Title: Metabolites detected in developing rice grains (japonica cv. Nipponbare) at 7 days after flowering, negative-ion LC-MS

Developing grains of Nipponbare, the japonica cultivar used for the rice reference genome, were harvested from field-grown plants seven days after flowering, early in grain filling. Freeze-dried, powdered grains were extracted with aqueous methanol. The extracts were analysed by reverse-phase UHPLC coupled to a Q-TOF mass spectrometer in negative ion mode, and compounds were annotated by accurate mass, fragmentation and retention time.

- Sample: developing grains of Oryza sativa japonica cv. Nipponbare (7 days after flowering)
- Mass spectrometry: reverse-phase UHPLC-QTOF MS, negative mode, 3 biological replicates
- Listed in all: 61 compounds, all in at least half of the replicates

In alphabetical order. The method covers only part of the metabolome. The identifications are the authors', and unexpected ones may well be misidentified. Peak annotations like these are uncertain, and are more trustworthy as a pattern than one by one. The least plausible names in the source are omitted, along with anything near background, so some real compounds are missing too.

- 1-O-Feruloylglucose
- 1-O-Sinapoyl-beta-D-glucose
- 13-HODE or 9-HODE
- 3'-AMP
- 3-O-Feruloylquinic acid
- 4-Hydroxycinnamic acid
- 9-HOTrE
- 9-HOTrE (tentative)
- Apigenin 6,8-di-C-arabinoside
- Apigenin C-pentoside
- Apigenin C-pentosyl-O-feruloylhexoside
- Aspartic acid
- Azelaic acid
- Chrysoeriol 6-C-arabinoside-8-C-arabinoside
- Chrysoeriol C-glucoside
- Citric acid
- Ferulic acid
- Gentisic acid
- Gluconic acid
- Glucose 6-phosphate
- Glutamine
- Glycerol 2-phosphate
- Indole-3-carboxaldehyde
- Isocitric acid
- Isoorientin 2''-O-glucoside
- Isoorientin C-hexoside C-hexoside
- Isoscoparin 2''-(6-(E)-feruloylglucoside)
- Isoscoparin 2''-O-glucoside
- Isovitexin
- Kynurenic acid
- Linolenic acid
- LPA 16:0
- LPE 16:0
- LPE 18:2
- Luteolin 6-C-(2''-O-glucosyl)arabinoside
- Luteolin 7-glucoside
- Malic acid
- N-Acetylglutamic acid
- Oleic acid
- Palmitic acid
- Phenylalanine
- Protocatechuic acid O-hexoside
- Quinic acid
- Salicylic acid 2-O-glucoside
- Schaftoside
- Sinapic acid
- Succinic acid
- Sucrose
- Swertisin
- Tricin 4'-O-(erythro-beta-guaiacylglyceryl) ether
- Tricin 4'-O-(erythro-beta-guaiacylglyceryl) ether 7''-O-glucoside
- Tricin 4'-O-(erythro-beta-guaiacylglyceryl) ether 7-O-glucoside
- Tricin 4'-O-(erythro-beta-guaiacylglyceryl) ether 9''-O-glucoside
- Tricin 4'-O-(threo-beta-guaiacylglyceryl) ether
- Tricin 4'-O-(threo-beta-guaiacylglyceryl) ether 7-O-glucoside
- Tricin 7-neohesperidoside
- Tricin 7-O-(6''-sinapoyl)glucoside
- Tricin O-glucoside O-guaiacylglyceryl ether
- Tyrosine
- Uridine
- Xylose

Organic acids of the TCA cycle, amino acids, nucleosides and sugar phosphates are represented alongside many grass-type flavonoids. These include tricin glycosides and tricin guaiacylglyceryl ethers, as well as C-glycosylated apigenin, luteolin and chrysoeriol derivatives.